Gonadal sex and liver lipids in XX mice of the Four Core Genotypes model

In the Four Core Genotypes model, an autosomal Sry transgene makes XX mice develop testes and become gonadal males. This comparison sets XX females against XX males, so the two groups share two X chromosomes but differ in gonads and sex hormones. Liver lipids were measured by negative-mode reversed-phase LC-MS/MS.

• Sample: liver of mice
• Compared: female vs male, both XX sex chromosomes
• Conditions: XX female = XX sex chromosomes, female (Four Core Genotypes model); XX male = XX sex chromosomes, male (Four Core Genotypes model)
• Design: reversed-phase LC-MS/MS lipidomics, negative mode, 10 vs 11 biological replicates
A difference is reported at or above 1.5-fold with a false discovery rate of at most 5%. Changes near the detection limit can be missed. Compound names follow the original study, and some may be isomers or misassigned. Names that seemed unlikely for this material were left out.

Of 179 compounds compared, 10 were higher and 16 lower in “XX female” than in “XX male”.

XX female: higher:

| name | fold | replicates agreeing |
| --- | --- | --- |
| HexCer 18:1;O2/18:0 | 6.5× | 10/10 |
| Cer 18:0;O2/18:0 | 5.1× | 10/10 |
| Cer 18:1;O2/18:0 | 4.7× | 10/10 |
| SM 18:1;O2/18:0 | 2.3× | 10/10 |
| HexCer 18:1;O2/16:0 | 2.2× | 10/10 |
| HexCer 18:1;O2/23:0 | 2× | 10/10 |
| Cer 18:0;O2/16:0 | 1.7× | 10/10 |
| Cer 18:0;O2/24:1 | 1.5× | 10/10 |
| Cer 18:1;O2/16:0 | 1.5× | 10/10 |
| HexCer 18:1;O2/24:1 | 1.5× | 10/10 |

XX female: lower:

| molecule | fold | replicates agreeing |
| --- | --- | --- |
| Cer 18:1;O2/22:1 | 2.8× | 10/10 |
| FA 22:1 | 2.1× | 10/10 |
| Behenic acid | 2× | 10/10 |
| LPI 16:0 | 2× | 10/10 |
| PE 16:0_16:1 | 1.9× | 9/10 |
| PI 16:0_18:2 | 1.9× | 10/10 |
| PC 15:0_18:2 | 1.8× | 10/10 |
| Cer 18:1;O2/22:0 | 1.7× | 10/10 |
| LPA 16:0 | 1.7× | 10/10 |
| LPI 18:1 | 1.7× | 10/10 |
| LPI 18:2 | 1.6× | 10/10 |
| LPC 15:0 | 1.6× | 10/10 |
| LPE 16:1 | 1.5× | 9/10 |
| SM 18:1;O2/22:0 | 1.5× | 10/10 |
| PC 15:0_18:1 | 1.5× | 10/10 |
| PA 18:1_18:2 | 1.5× | 8/10 |

The pattern resembles the one seen with XY chromosomes. Ceramides, hexosylceramides and sphingomyelin with 18:0 chains are higher in females, while 22-carbon ceramides, behenic acid and FA 22:1 are lower. Lysophosphatidylinositols and some odd-chain phosphatidylcholines are also lower in XX females.